PE 30:1

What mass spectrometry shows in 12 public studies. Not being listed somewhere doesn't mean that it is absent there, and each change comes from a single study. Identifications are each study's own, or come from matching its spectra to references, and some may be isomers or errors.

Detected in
• cultured cells (Saccharomyces cerevisiae)  2 studies
• whole body (Anopheles coluzzii with Plasmodium falciparum)  1 study
• cultured cells (Bacteroides fragilis)  1 study
• young adult (Caenorhabditis elegans)  1 study
• adult (Caenorhabditis elegans)  1 study
• cultured cells (Escherichia coli)  1 study
• breast milk (Homo sapiens)  1 study
• alveolar macrophages (Mus musculus)  1 study
• cultured cells (Pseudomonas aeruginosa)  1 study
• ocean water column (microbial community)  1 study

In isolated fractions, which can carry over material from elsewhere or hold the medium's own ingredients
• cultured cells, extracellular vesicles (Bacillus cereus)  1 study